## Plasma phospholipids and free fatty acids across COVID-19 severity and non-COVID respiratory illness

Citrate plasma was collected at a northern Italian hospital early in the pandemic from five groups. These were healthy volunteers; hospitalized COVID-19 patients needing oxygen but not ventilation; SARS-CoV-2-negative patients with pneumonia or respiratory failure of similar severity; and two groups of mechanically ventilated intensive-care patients, with and without COVID-19. Lipids were profiled by reversed-phase LC-MS/MS in negative ion mode and quantified against class-specific deuterated standards. All critical COVID-19 patients received hydroxychloroquine.

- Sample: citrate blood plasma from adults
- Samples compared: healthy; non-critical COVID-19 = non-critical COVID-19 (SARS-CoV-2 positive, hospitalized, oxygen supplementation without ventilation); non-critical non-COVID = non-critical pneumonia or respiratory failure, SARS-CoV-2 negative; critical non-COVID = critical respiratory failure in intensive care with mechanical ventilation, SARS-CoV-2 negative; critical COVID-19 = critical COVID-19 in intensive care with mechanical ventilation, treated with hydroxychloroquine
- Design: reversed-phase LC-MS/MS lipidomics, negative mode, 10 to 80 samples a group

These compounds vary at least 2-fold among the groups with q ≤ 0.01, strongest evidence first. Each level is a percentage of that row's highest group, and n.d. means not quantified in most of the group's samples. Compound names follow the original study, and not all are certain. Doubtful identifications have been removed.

Molecule	healthy	non-critical COVID-19	non-critical non-COVID	critical non-COVID	critical COVID-19
FA 20:4	10	66	54	72	100
FA 18:2	14	40	25	72	100
FA 18:1	16	52	35	81	100
FA 22:6	19	59	37	75	100
PE O-16:1_18:2	100	23	44	33	52
PE 16:0_18:1	20	41	37	100	81
PE O-18:2_18:2	100	28	60	42	63
LPE 18:2	71	23	30	79	100
PE 18:0_18:1	25	28	41	97	100
LPE 22:5	20	26	29	78	100
LPC 18:2	100	32	47	50	63
LPE 18:0	34	49	56	91	100
PE O-18:2_20:4	100	40	74	34	60
PE O-18:1_18:2	100	32	78	50	76
PE O-16:1_20:4	100	43	85	38	64
PE O-18:1_20:4	100	46	86	30	53
PC O-16:1_18:2	100	34	56	33	46
LPE 20:3	35	21	40	100	72
LPE 22:6	24	34	31	80	100
LPE O-18:2	26	56	100	55	78
LPE 20:4	33	28	37	67	100
PE 18:1_18:1	39	36	49	100	91
ST 27:1;O;S	47	40	36	65	100
PE 18:0_20:4	33	55	52	100	86
PE 18:0_22:6	32	75	61	100	98
PE 16:0_18:2	35	46	53	98	100
LPE 22:4	23	28	32	78	100
PE 16:0_22:6	35	72	55	100	96
PE 16:0_20:4	36	64	59	100	85
LPC 14:0	75	40	100	47	43
PI 18:1_18:2	100	41	39	90	83

Free arachidonic, linoleic, oleic and docosahexaenoic acids are highest in critical COVID-19 and lowest in healthy controls. Ether-linked phosphatidylethanolamines and LPC 18:2 peak in healthy plasma, whereas most diacyl phosphatidylethanolamines and lysophosphatidylethanolamines are highest in the two ventilated groups. The COVID-19 patients were older than the healthy controls, and the patient groups differed in treatment, including hydroxychloroquine in critical COVID-19. Some differences may therefore reflect age or therapy rather than infection.